# Metabolites in Raphidocelis subcapitata cultures under solvent-control conditions

Cultures of the freshwater green microalga Raphidocelis subcapitata, a standard ecotoxicology test species, were held for 24 h in deep-well plates under constant light. They received only the 0.01% DMSO solvent used to deliver the antidepressant sertraline in the treated wells. The whole well contents were extracted with methanol, acetonitrile and water and analysed by untargeted reverse-phase LC-MS in positive mode.

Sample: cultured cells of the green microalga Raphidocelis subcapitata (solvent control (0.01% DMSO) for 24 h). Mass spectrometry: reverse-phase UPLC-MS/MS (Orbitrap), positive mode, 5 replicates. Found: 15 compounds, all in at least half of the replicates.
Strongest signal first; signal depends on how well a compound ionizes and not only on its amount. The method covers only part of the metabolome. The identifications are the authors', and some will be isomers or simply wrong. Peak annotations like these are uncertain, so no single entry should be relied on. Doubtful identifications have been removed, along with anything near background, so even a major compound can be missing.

1. Glutathione
2. Pantothenic acid
3. Phenylalanine
4. Pheophorbide A
5. Zeaxanthin — found in 4 of 5
6. Adenosine
7. MGMG 16:4
8. Glu-Phe
9. Tryptophan
10. AMP
11. LPE 16:2
12. gamma-Glu-Leu
13. Tyrosine
14. gamma-Glu-Tyr
15. gamma-Glu-Val

Glutathione, the main cellular thiol antioxidant, leads the list. It is followed by pantothenic acid and phenylalanine. Photosynthetic pigments and related compounds also appear: the xanthophyll zeaxanthin, the chlorophyll breakdown product pheophorbide a and the thylakoid galactolipid MGMG 16:4, alongside several gamma-glutamyl dipeptides.